# BMP 40:6

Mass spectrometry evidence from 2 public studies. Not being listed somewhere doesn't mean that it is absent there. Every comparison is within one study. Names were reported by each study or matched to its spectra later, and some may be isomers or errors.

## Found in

  heart left ventricle (Homo sapiens); 1 study
  heart (Mus musculus); 1 study

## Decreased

  nicotinamide riboside chow (8 weeks) vs control chow, wild type, in heart of mice: 2.7× (n=5)